Small molecules in serum-free DMEM conditioned by Bifidobacterium longum (LC-MS, negative mode)

Bifidobacterium longum, a gut probiotic, was grown to mid-log phase, washed and resuspended in serum-free DMEM, then incubated for 48 hours at 37 °C. The bacteria were removed by centrifugation and filtration, and the cell-free medium was kept as a 'microbial product' to be tested as an immune-stimulating treatment for bladder cancer. Small molecules in this conditioned medium were measured by reverse-phase LC-MS in negative ion mode.

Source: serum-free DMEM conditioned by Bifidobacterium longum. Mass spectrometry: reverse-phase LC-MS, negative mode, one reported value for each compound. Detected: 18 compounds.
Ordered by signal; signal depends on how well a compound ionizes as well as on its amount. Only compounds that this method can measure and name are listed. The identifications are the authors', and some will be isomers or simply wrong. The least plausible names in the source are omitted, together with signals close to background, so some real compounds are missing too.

| rank | compound |
| --- | --- |
| 1 | Pyroglutamic acid |
| 2 | Pantothenic acid |
| 3 | Folic acid |
| 4 | Succinic acid |
| 5 | Glutamine |
| 6 | Glucose |
| 7 | 2-Hydroxyisocaproic acid |
| 8 | Phenylalanine |
| 9 | Malic acid |
| 10 | Phenyllactic acid |
| 11 | Pyridoxine |
| 12 | Leucine |
| 13 | Arginine |
| 14 | Tryptophan |
| 15 | Citramalic acid |
| 16 | 4-Hydroxyphenyllactic acid |
| 17 | Nicotinic acid |
| 18 | Indolelactic acid |

Much of the list is made up of DMEM components, such as pantothenic acid, folic acid, pyridoxine, glucose and amino acids. Phenyllactic, 4-hydroxyphenyllactic and indolelactic acids are reduced products of phenylalanine, tyrosine and tryptophan that bifidobacteria are known to release. Pyroglutamic acid forms readily from glutamine, both in medium and in the ion source, and ranking by signal intensity reflects ionization efficiency as well as amount.